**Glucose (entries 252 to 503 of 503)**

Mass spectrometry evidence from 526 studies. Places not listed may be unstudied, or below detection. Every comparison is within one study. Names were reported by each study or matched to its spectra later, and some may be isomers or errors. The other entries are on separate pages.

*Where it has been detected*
  spleen (Mus musculus) [1 study]
  spleen (Mus musculus with Vibrio parahaemolyticus) [1 study]
  cultured cells (Mycobacterium tuberculosis) [1 study]
  leaf (Nicotiana tabacum with Enterobacter hormaechei) [1 study]
  cultured cells (Nostoc sp.) [1 study]
  liver (Oncorhynchus mykiss) [1 study]
  head kidney monocytes/macrophages (Oreochromis niloticus) [1 study]
  longissimus dorsi muscle (Oryctolagus cuniculus) [1 study]
  leaf (Osmanthus fragrans) [1 study]
  feces (Ovis aries) [1 study]
  longissimus dorsi muscle (Ovis aries) [1 study]
  root (Paeonia lactiflora) [1 study]
  fruit (Panax ginseng) [1 study]
  fibrous root (Panax notoginseng) [1 study]
  root (Panicum virgatum with Laccaria bicolor) [1 study]
  leaf (Pisum sativum) [1 study]
  hemolymph (Plagiodera versicolora) [1 study]
  root (Populus tremula × Populus tremuloides) [1 study]
  root (Populus trichocarpa) [1 study]
  root (Populus x canescens) [1 study]
  root (Populus x canescens with Paxillus involutus) [1 study]
  cultured cells (Prochlorococcus marinus) [1 study]
  cultured cells (Proteus mirabilis) [1 study]
  cultured cells (Prymnesium sp.) [1 study]
  cultured cells (Pseudo-nitzschia multistriata) [1 study]
  cultured cells (Pseudomonas aeruginosa) [1 study]
  thallus (Ramalina farinacea) [1 study]
  cecal content (Rattus norvegicus) [1 study]
  INS-1 cells (Rattus norvegicus) [1 study]
  hippocampus (Rattus norvegicus) [1 study]
  lung (Rattus norvegicus) [1 study]
  flower (Salix songarica) [1 study]
  leaf (Salix songarica) [1 study]
  cultured cells (Salmonella enterica) [1 study]
  shoot (Secale cereale) [1 study]
  liver (Silurus meridionalis) [1 study]
  intestinal contents (Siniperca chuatsi) [1 study]
  fruit (Solanum lycopersicum) [1 study]
  ovary (Solanum lycopersicum) [1 study]
  leaf (Solanum tuberosum) [1 study]
  tuber (Solanum tuberosum) [1 study]
  root (Sorghum bicolor) [1 study]
  cultured cells (Streptococcus pneumoniae) [1 study]
  cultured cells (Streptococcus pyogenes) [1 study]
  embryo (Strongylocentrotus purpuratus) [1 study]
  colon contents (Sus scrofa) [1 study]
  sausage (Sus scrofa) [1 study]
  cultured cells (Synechococcus sp.) [1 study]
  cultured cells (Thalassiosira pseudonana) [1 study]
  cultured cells (Thalassiosira sp.) [1 study]
  cultured cells (Trichosporon asahii) [1 study]
  spike (Triticum aestivum) [1 study]
  grain flour (Triticum aestivum) [1 study]
  leaf (Undaria pinnatifida) [1 study]
  cane (Vitis vinifera) [1 study]
  leaf (Vitis vinifera) [1 study]
  leaf (Withania somnifera) [1 study]
  cultured cells (Yarrowia lipolytica) [1 study]
  agricultural soil (microbial community) [1 study]
  fermented mung bean sour liquid (microbial community with Vigna radiata) [1 study]
  soil (microbial community) [1 study]
  grassland soil (microbial community) [1 study]
  pasture forage (microbial community) [1 study]
  rhizosphere soil (microbial community with Salix matsudana) [1 study]
  aerobic granular sludge (microbial community) [1 study]
  hindgut (microbial community with Apis mellifera) [1 study]
  rhizosphere (microbial community) [1 study]
  rhizosphere soil (microbial community with Carthamus tinctorius) [1 study]
  compost (microbial community with Agaricus bisporus) [1 study]
  fermented vegetable (microbial community with Brassica napus with Allium chrysanthum) [1 study]
  supragingival dental plaque (microbial community with Homo sapiens) [1 study]
  periphyton (microbial community) [1 study]
  rhizosphere soil (microbial community with Glycine max) [1 study]

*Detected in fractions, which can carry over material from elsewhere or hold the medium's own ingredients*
  cultured cells, culture medium (Saccharomyces cerevisiae) [3 studies]
  cultured cells, culture medium (Enterococcus faecalis) [2 studies]
  cultured cells, culture medium (Enterococcus faecium) [2 studies]
  seedling, exudate (Arabidopsis thaliana) [1 study]
  leaf surface, surface wash (Arabidopsis thaliana) [1 study]
  cultured cells, culture medium (Aspergillus fumigatus) [1 study]
  cultured cells, culture medium (Bifidobacterium longum) [1 study]
  duodenum, mucus (Camelus bactrianus) [1 study]
  jejunum, mucus (Camelus bactrianus) [1 study]
  ileum, mucus (Camelus bactrianus) [1 study]
  flower, culture medium (Dendrobium officinale) [1 study]
  cell lysate, cell extract (Escherichia coli) [1 study]
  cultured cells, culture medium (Escherichia coli) [1 study]
  root exudate (Haloxylon ammodendron) [1 study]
  blood plasma, extracellular vesicles (Homo sapiens) [1 study]
  blastocyst, culture medium (Homo sapiens) [1 study]
  adipocytes, culture medium (Homo sapiens) [1 study]
  Caco-2 cells, culture medium (Homo sapiens) [1 study]
  red blood cells, erythrocytes (Homo sapiens) [1 study]
  HepaRG cells, culture medium (Homo sapiens) [1 study]
  cultured cells, culture medium (Lactobacillus fermentum) [1 study]
  leaf surface, surface exudates (Lactuca sativa with Escherichia coli) [1 study]
  cultured cells, culture medium (Limosilactobacillus fermentum) [1 study]
  bone marrow-derived macrophages, culture medium (Mus musculus) [1 study]
  MSIE cells, culture medium (Mus musculus) [1 study]
  mammary epithelial organoids, culture medium (Mus musculus) [1 study]
  mammary gland, culture medium (Mus musculus) [1 study]
  adipocytes differentiated from stromal vascular cells, culture medium (Mus musculus) [1 study]
  root, root exudate (Prunus persica) [1 study]
  cultured cells, culture medium (Pseudarthrobacter oxydans) [1 study]
  cultured cells, culture medium (Streptomyces sp. HU2014) [1 study]
  cultured cells, culture medium (Trypanosoma congolense) [1 study]
  culture medium (Trypanosoma congolense) [1 study]
  synthetic bacterial community culture, culture medium (microbial community) [1 study]
  biological soil crust, soil water (microbial community) [1 study]

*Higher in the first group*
  blood serum of mice; control purified diet vs chow, at baseline (0 h): 1.8-fold (n=5)
  blood serum of mice; 1 h after alpelisib vs baseline, on chow: 1.8-fold (n=5)
  blood serum of 13-day-old neonatal mice; experimental NEC vs healthy control: 1.7-fold (n=4)
  human blood serum from fasting adults; type 2 diabetes vs healthy: 1.6-fold (n=20)
  brain tissue (cortex, hippocampus and thalamus) of male C57BL/6J mice; stroke ipsilateral vs sham, 1 day: 4.8-fold (n=6)
  brain tissue (cortex, hippocampus and thalamus) of male C57BL/6J mice; stroke ipsilateral vs sham, 2 weeks: 3.5-fold (n=6)
  brain tissue (cortex, hippocampus and thalamus) of male C57BL/6J mice; stroke ipsilateral vs sham, 8 weeks: 2.3-fold (n=6)
  human Calu-3 lung adenocarcinoma cells; 10 µM niclosamide vs DMSO vehicle, both SARS-CoV-2-infected (24 h): 17-fold (n=4)
  cecal contents of male mice with DSS-induced colitis; gliadin gavage vs vehicle, both with DSS colitis: 2-fold (n=6)
  human ciPTEC-14.4 conditionally immortalized proximal tubule epithelial cells; antimycin A plus 2-deoxy-D-glucose (24 h, normoxia) vs serum-free vehicle: 9-fold (n=3)
  Chlamydomonas reinhardtii cells; 14-day nutrient starvation vs 24 h growth, wild type: 5.8-fold (n=5)
  Chlamydomonas reinhardtii cells; 14-day nutrient starvation vs 24 h growth, vip1-1 mutant: 2.5-fold (n=5)
  Candida glabrata cells incubated in DMEM; ASN2 deletion vs wild type, both 3 h in DMEM: 14-fold (n=6)
  Candida glabrata cells cultured in DMEM for 3 h; ASN2 deletion vs wild type: 1.9-fold (n=6)
  culture supernatant of Saccharomyces cerevisiae CEN.PK strains grown in glucose minimal medium; evolved (no glycine) vs parental malate producer (with glycine): 1.7-fold (n=3)
  cells of Thalassiosira pseudonana CCMP 1335 cultures; 60 PSU vs 35 PSU salinity (24 h): 4.1-fold (n=5)
  Streptococcus pneumoniae D39 cells grown in chemically defined medium; manganese stress vs untreated: 8.7-fold (n=6)
  embryos laid by blood-fed Anopheles gambiae females; 36-38 h vs 4-6 h after laying, dsGFP control embryos: 7.5-fold (n=3)
  feces of mice; control purified diet vs chow: 1.6-fold (n=5)
  feces of mice; cefoperazone in drinking water vs clean water: 3.9-fold (n=5)
  human feces; inflammatory bowel disease vs healthy controls: 1.6-fold (n=43)
  mature unmilled grains of Asian rice (Oryza sativa) varieties; black rice varieties vs brown rice varieties: 2.9-fold (n=4)
  mature unmilled grains of Asian rice (Oryza sativa) varieties; black rice varieties vs red rice varieties: 3.4-fold (n=24)
  hearts of mice; cardiomyocyte-specific Zeb1 knockout vs Zeb1 fl/fl littermates: quantified only in Zeb1 cKO (n=6)
  left ventricular myocardium of male C57BL/6J mice; myocardial ischemia-reperfusion (infarct border zone) vs sham: 2.5-fold (n=8)
  kidney of Sprague-Dawley rats; podophyllotoxin (20 mg/kg/day) vs control: 1.7-fold (n=7)
  leaves of field-grown Nicotiana tabacum cv. K326 plants; 40 vs 20 days after topping, field site LF: 2.3-fold (n=3)
  leaves of 2-month-old greenhouse-grown Amaranthus caudatus plants; cultivar Emerald Tassels vs Coral Fountain: 3.1-fold (n=3)
  spent culture medium of 3D organoids grown from primary mammary epithelial cells of TetO-cMYC/TetO-Neu/MMTV-rtTA mice; residual vs tumor: 5.2-fold (n=4)
  lyophilized dairy products made from cow's milk; yogurt (fermented) vs non-fermented milk: 20-fold (n=5)
  ovaries of Solanum lycopersicum cv. Micro-Tom plants; pollinated vs unpollinated, 2 days after anthesis, wild type: 2.7-fold (n=6)
  ovaries of Solanum lycopersicum cv. Micro-Tom plants; pollinated vs unpollinated, 4 days after anthesis, wild type: 5.7-fold (n=6)
  ovaries of Solanum lycopersicum cv. Micro-Tom plants; procera mutant vs wild type, unpollinated, 2 days after anthesis: 2.4-fold (n=6)
  ovaries of Solanum lycopersicum cv. Micro-Tom plants; procera mutant vs wild type, unpollinated, 4 days after anthesis: 6.5-fold (n=6)
  quadriceps muscle of adult male C57BL/6NTac mice; 30 min after i.p. glucose vs fasted, on regular water: 1.9-fold (n=7)
  human Ramos Burkitt lymphoma cells; BCR knockout vs wild type, both with oligomycin (1 µM overnight): 1.8-fold (n=4)
  roots of 4-week-old soil-grown Arabidopsis thaliana plants; 6 days of water withholding vs well watered, wild type: 3.6-fold (n=5)
  roots of 4-week-old soil-grown Arabidopsis thaliana plants; 6 days of water withholding vs well watered, BRL3 overexpressor: 4-fold (n=4)
  roots of 4-week-old soil-grown Arabidopsis thaliana plants; 6 days of water withholding vs well watered, bri1 bak1 brl1 brl3 quadruple mutant: 2.1-fold (n=5)
  preservative-free low-temperature pork sausage in natural porcine casing; storage at 20 °C for 4 days vs day 0: 1.5-fold (n=6)
  developing seeds (R6 stage) of field-grown Glycine max; high-oil cultivar Liaodou 90 vs high-protein cultivar Liaodou 84: 1.6-fold (n=6)
  whole 11-day-old Arabidopsis thaliana seedlings grown on agar plates; ahp2,3,5 triple mutant vs wild type, both 200 mM NaCl for 24 h: 1.6-fold (n=3)
  whole 11-day-old Arabidopsis thaliana seedlings grown on agar plates; arr1,10,12 triple mutant vs wild type, both 200 mM NaCl for 24 h: 2.3-fold (n=3)
  shoots of Lotus burttii B303 plants; NaCl up to 150 mM vs no added salt: 2.3-fold (n=6)
  shoots of Lotus filicaulis plants; NaCl up to 150 mM vs no added salt: 2-fold (n=6)
  shoots of Lotus japonicus MG20 plants; NaCl up to 150 mM vs no added salt: 3.6-fold (n=6)
  shoots of Lotus filicaulis plants; gradual NaCl stress up to 150 mM vs control: 1.5-fold (n=6)
  shoots of Lotus japonicus MG-20 plants; gradual NaCl stress up to 150 mM vs control: 8-fold (n=6)
  shoots of Lotus filicaulis plants; gradual NaCl up to 150 mM vs no added salt: 1.6-fold (n=6)
  shoots of Lotus japonicus MG-20 plants; gradual NaCl up to 150 mM vs no added salt: 3.8-fold (n=6)
  shoots of 4-week-old soil-grown Arabidopsis thaliana plants; 6 days of water withholding vs well watered, wild type: 4.2-fold (n=5)
  shoots of 4-week-old soil-grown Arabidopsis thaliana plants; 6 days of water withholding vs well watered, BRL3 overexpressor: 5-fold (n=5)
  shoots of 28-day-old soil-grown Lotus japonicus Gifu plants; 50 mM NaCl from germination vs no salt: 4.8-fold (n=7)
  shoots of 28-day-old soil-grown Lotus japonicus Gifu plants; 75 mM NaCl from germination vs no salt: 7.1-fold (n=5)
  shoots of soil-grown Lotus japonicus Gifu plants at 28 days; 50 mM NaCl from germination vs no salt: 1.6-fold (n=6)
  taproots of greenhouse-grown sugarbeet (Beta vulgaris) plants; 120 d storage at 12 °C vs at harvest: 4.3-fold (n=6)
  taproots of greenhouse-grown sugarbeet (Beta vulgaris) plants; storage at 12 °C vs 5 °C, both for 120 d: 2.9-fold (n=6)
  tubers of greenhouse-grown diploid potato lines; CE3027 scion vs CE3130 scion, both on CE3130 rootstock: 38-fold (n=5)
  human glioblastoma UVW cells expressing the noradrenaline transporter; 2-deoxyglucose (24 h) vs untreated: 52-fold (n=4)
  human glioblastoma UVW cells expressing the noradrenaline transporter; 2-deoxyglucose plus metformin (24 h) vs untreated: 7.9-fold (n=4)
  bodies (thorax and abdomen) of adult male Drosophila melanogaster (w1118CS); refed with glucose (1 h) vs fasted, on control diet: 1.8-fold (n=5)

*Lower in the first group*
  serum-free medium conditioned for 24 h on white adipocytes differentiated in culture from adipose stromal vascular cells of C57BL/6J mice; PPARδ agonist GW0742 (100 nM, during differentiation) vs untreated: 5.4-fold (n=3)
  serum-free medium conditioned for 24 h on white adipocytes differentiated in culture from adipose stromal vascular cells of C57BL/6J mice; forskolin (1 µM, days 5–6 of differentiation) vs untreated: 1.9-fold (n=3)
  axenic amastigotes of Leishmania lainsoni EGFP clone; stationary phase vs exponential phase, axenic amastigotes: 17-fold (n=4)
  serum of Sprague-Dawley rats; podophyllotoxin (20 mg/kg/day) vs control: 1.7-fold (n=7)
  blood serum of men with prostate cancer; castration-resistant vs hormone-sensitive prostate cancer: 1.5-fold (n=6)
  blood serum of 87-week-old female C57BL/6J mice; calorie restriction (fasted overnight) vs ad libitum feeding (not fasted): 1.7-fold (n=8)
  blood serum of 87-week-old female C57BL/6J mice; calorie restriction in two meals (fasted overnight) vs ad libitum feeding (not fasted): 1.6-fold (n=8)
  left colon tissue from colorectal cancer patients; left-sided tubular adenocarcinoma vs matched normal colon: 1.5-fold (n=10)
  Chlamydomonas reinhardtii cells; vip1-1 mutant vs wild type, both after 14-day nutrient starvation: 1.8-fold (n=5)
  cells of the diatom Skeletonema costatum RCC75 from batch cultures; salinity 60 PSU vs 35 PSU (27 h osmotic stress vs control): 3.7-fold (n=4)
  Salmonella enterica serovar Typhimurium 14028s wild-type cells; 4 g/L mannitol vs 4 g/L glucose as carbon source: 11-fold (n=4)
  enterotoxigenic Escherichia coli (ETEC) cells grown 18 h in LB medium; phage-resistant mutant WRP vs wild type: 4.2-fold (n=6)
  Chlamydomonas reinhardtii cells; high light vs normal light, vip1-1 mutant: 2.3-fold (n=4)
  Chlamydomonas reinhardtii cells; vip1-1 mutant vs wild type, both under high light: 2.2-fold (n=4)
  Candida glabrata cells cultured in DMEM for 3 h; 1 mM L-asparagine vs unsupplemented, both ASN2 deletion: 4.9-fold (n=6)
  cells of the clinical Escherichia coli isolate MS14386; pooled human serum vs RPMI medium (2 h): 4.6-fold (n=6)
  cells of the clinical Escherichia coli isolate MS14387; pooled human serum vs RPMI medium (2 h): 3.6-fold (n=6)
  Escherichia coli K-12 cells grown in shake flasks; fumarate vs glucose as carbon source: 2.2-fold (n=3)
  Escherichia coli K-12 cells grown in shake flasks; succinate vs glucose as carbon source: 1.8-fold (n=3)
  Saccharomyces cerevisiae FY1679 cells from chemostat cultures; growth rate 0.2/h vs 0.1/h, both sulphate-limited: 4.7-fold (n=3)
  embryos of developing Juglans mandshurica fruit; 50 vs 30 days after pollination: 1.9-fold (n=3)
  embryos of developing Juglans mandshurica fruit; 70 vs 30 days after pollination: 11-fold (n=3)
  embryos of developing Juglans mandshurica fruit; 90 vs 30 days after pollination: 89-fold (n=3)
  embryos laid by blood-fed Anopheles gambiae females; maternal AgTL2 knockdown vs dsGFP control, embryos at 36-38 h after laying: 5.4-fold (n=3)
  feces of mice; ketogenic diet vs control purified diet: 7.7-fold (n=5)
  colonic feces of Sprague-Dawley rats; podophyllotoxin vs control: 7.2-fold (n=7)
  feces of female C57BL/6J mice; antibiotic treatment vs untreated: 3.1-fold (n=8)
  Huang Suan fermented vegetable made from young rapeseed pods and Allium chrysanthum; fermentation day 10 vs day 0: 1.8-fold (n=3)
  fruit of cultivated strawberry (Fragaria x ananassa 'Benihoppe'); white vs full red stage, FaCMT3 mutant fruit: 1.6-fold (n=6)
  dehusked grain of Hassawi red rice (Oryza sativa); hd4 mutant vs wild type: 1.7-fold (n=3)
  human HSC-3 oral squamous cell carcinoma cells; glucose deprivation (14 h) vs high glucose: 7.6-fold (n=5)
  intestinal contents of male C57BL/6J mice; 12 h fasting vs ad libitum feeding: 2.8-fold (n=5)
  jejunal contents of 21-day-old Bamei suckling piglets; early supplementary milk replacer vs sow's milk only: 1.5-fold (n=17)
  whole zebrafish (Danio rerio) larvae at 3 dpf; Streptococcus pneumoniae hindbrain infection (24 h) vs mock injection: 2.6-fold (n=12)
  rosette leaves of four-week-old Arabidopsis thaliana plants; P. syringae infection 12 h vs 0 h, Col-0: 1.8-fold (n=6)
  mature rosette leaves of 35-day-old Arabidopsis thaliana Col-0 plants grown in short days; enolase (los2) mutant vs wild type: 3.4-fold (n=6)
  liver tissue of mice with MAFLD-associated hepatocellular carcinoma; intermittent fasting vs control: 2.1-fold (n=5)
  resected lung tissue from patients with early-stage lung adenocarcinoma; early-stage lung adenocarcinoma tumour vs paired normal adjacent tissue: 1.6-fold (n=65)
  primary mammary epithelial cells of dairy cows expanded in culture; complete medium vs medium lacking all essential amino acids (6 h): 4.3-fold (n=6)
  3D organoids grown from primary mammary epithelial cells of TetO-cMYC/TetO-Neu/MMTV-rtTA mice; tumor (oncogenes induced) vs normal (never induced): 11-fold (n=13)
  3D organoids grown from primary mammary epithelial cells of TetO-cMYC/TetO-Neu/MMTV-rtTA mice; residual (oncogenes induced then withdrawn) vs normal (never induced): 4.9-fold (n=14)
  spent culture medium of 3D organoids grown from primary mammary epithelial cells of TetO-cMYC/TetO-Neu/MMTV-rtTA mice; tumor (oncogenes induced) vs normal (never induced): 41-fold (n=4)
  spent culture medium of 3D organoids grown from primary mammary epithelial cells of TetO-cMYC/TetO-Neu/MMTV-rtTA mice; residual (oncogenes induced then withdrawn) vs normal (never induced): 8-fold (n=4)
  immortalized mouse small intestinal epithelial (MSIE) cells; 2 mM butyrate (2 days) vs untreated: 1.8-fold (n=4)
  pancreatic tissue from patients with pancreatic ductal adenocarcinoma; PDAC tumor vs non-tumor pancreatic tissue: 2.2-fold (n=33)
  human PC-3M prostate cancer cells; KMT9α siRNA knockdown vs control siRNA (72 h): 9.9-fold (n=6)
  periphyton biofilm grown on glass slides from river water in microcosms; 10 µg/L diuron (1 h) vs no acute diuron, communities grown with 4 µg/L diuron: 11-fold (n=6)
  periphyton biofilm grown on glass slides from river water in microcosms; 100 µg/L diuron (1 h) vs no acute diuron, communities grown with 4 µg/L diuron: 14-fold (n=5)
  promastigotes of Leishmania lainsoni EGFP clone; stationary phase vs exponential phase, promastigotes: 2.7-fold (n=4)
  promastigotes of Leishmania lainsoni EGFP clone; potassium antimonyl tartrate (48 h) vs untreated exponential phase, promastigotes: 2.5-fold (n=3)
  dorsolateral prostate lobes of 24-week-old FVB mice; Hi-MYC vs wild type, both on control diet: 3.7-fold (n=6)
  dorsolateral prostate lobes of 24-week-old FVB mice; Hi-MYC vs wild type, both on high-fat diet: 2.9-fold (n=6)
  quadriceps muscle of adult male C57BL/6NTac mice; clenbuterol (5 days) vs regular water, both overnight fasted: 1.7-fold (n=7)
  rhizomes of 4-year-old field-grown Paris polyphylla var. chinensis plants vs rhizomes of 4-year-old field-grown Paris polyphylla var. yunnanensis plants; Paris polyphylla var. chinensis vs var. yunnanensis: 6.3-fold (n=10)
  roots of Populus x canescens microcuttings grown in vitro on agar; Paxillus involutus inoculation vs non-inoculated, both under 0.75 mM Pb(NO3)2: 7.3-fold (n=3)
  roots of potted hybrid aspen (Populus tremula × P. tremuloides) plants; prolonged 150 mM NaCl vs water, wild type: 6.9-fold (n=3)
  roots of potted hybrid aspen (Populus tremula × P. tremuloides) plants; prolonged 150 mM NaCl vs water, lhy-10 RNAi line: 5.1-fold (n=4)
  roots of potted hybrid aspen (Populus tremula × P. tremuloides) plants; prolonged 150 mM NaCl vs water, gi-13 RNAi line: 3.3-fold (n=4)
  roots of potted hybrid aspen (Populus tremula × P. tremuloides) plants; prolonged 150 mM NaCl vs water, prr7-5 RNAi line: 4.3-fold (n=4)
  developing grains of field-grown rice (Oryza sativa); 14 vs 7 days after flowering, cultivar 9311: 2.1-fold (n=4)
  mature grains of Amaranthus cruentus; cultivar Hopi Red Dye vs Golden Giant: 4.4-fold (n=3)
  whole 11-day-old Arabidopsis thaliana seedlings grown on agar plates; 200 mM NaCl (24 h) vs no NaCl, wild type: 3.8-fold (n=3)
  shoots of Lotus uliginosus var. LE G27 plants; NaCl up to 150 mM vs no added salt: 1.5-fold (n=6)
  shoots of Lotus burttii B303 plants; gradual NaCl stress up to 150 mM vs control: 2.8-fold (n=6)
  shoots of Lotus corniculatus var. San Gabriel plants; gradual NaCl stress up to 150 mM vs control: 1.8-fold (n=6)
  shoots of Lotus japonicus Gifu B-129 plants; gradual NaCl stress up to 150 mM vs control: 2.8-fold (n=6)
  shoots of Lotus uliginosus var. LE G27 plants; gradual NaCl stress up to 150 mM vs control: 1.8-fold (n=6)
  skeletal muscle of adult male C57BL/6J mice; high-fat diet vs standard diet, NQO1 transgenic: 1.6-fold (n=5)
  skin biopsies from the lower leg of older human adults; acute wound edge day 7 vs unwounded skin: 2.5-fold (n=13)
  skin biopsies from the lower leg of older human adults; acute wound edge day 7 vs day 1: 2.1-fold (n=13)
  skin biopsies from the lower leg of older human adults; chronic venous ulcer edge vs unwounded skin: 1.7-fold (n=9)
  tempe made from Glycine max soybeans fermented with a Rhizopus starter; sonication 15 min at 20 °C vs no sonication: 2.4-fold (n=3)
  tempe made from Glycine max soybeans fermented with a Rhizopus starter; sonication 30 min at 20 °C vs no sonication: 6.9-fold (n=3)
  tempe made from Glycine max soybeans fermented with a Rhizopus starter; sonication 45 min at 20 °C vs no sonication: 2.5-fold (n=3)
  Giardia duodenalis trophozoites; Giardiavirus-infected vs GLV-free WB trophozoites: quantified only in WB GLV-free (n=3)
  urine of Sprague-Dawley rats; cigarette smoke exposure vs none, 2 weeks: 1.9-fold (n=10)
  human glioblastoma UVW cells expressing the noradrenaline transporter; 2-deoxyglucose plus metformin vs 2-deoxyglucose alone: 3.6-fold (n=4)
  sterile-filtered whey from cow milk fermented 72 h by Lactococcus lactis; Acetobacter fabarum growth (72 h) vs mock incubation (72 h): 1.8-fold (n=3)

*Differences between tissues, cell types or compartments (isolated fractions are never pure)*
  brain tissue (cortex, hippocampus and thalamus) of male C57BL/6J mice; ipsilateral vs contralateral hemisphere, 1 day after stroke: 6.7-fold higher (n=7)
  brain tissue (cortex, hippocampus and thalamus) of male C57BL/6J mice; ipsilateral vs contralateral hemisphere, 2 weeks after stroke: 2.7-fold higher (n=6)
  brain tissue (cortex, hippocampus and thalamus) of male C57BL/6J mice; ipsilateral vs contralateral hemisphere, 4 weeks after stroke: 2.3-fold higher (n=7)
  Kalanchoe fedtschenkoi; root tip vs mature leaf: 45-fold higher (n=3)
  Kalanchoe fedtschenkoi; stem vs mature leaf: 7-fold higher (n=3)